Title: FA 12:0;O

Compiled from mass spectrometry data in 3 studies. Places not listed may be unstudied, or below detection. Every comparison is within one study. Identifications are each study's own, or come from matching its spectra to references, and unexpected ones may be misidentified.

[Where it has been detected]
blood plasma (Homo sapiens); 1 study
gut contents (Mus musculus); 1 study
cultured cells (Pseudomonas aeruginosa); 1 study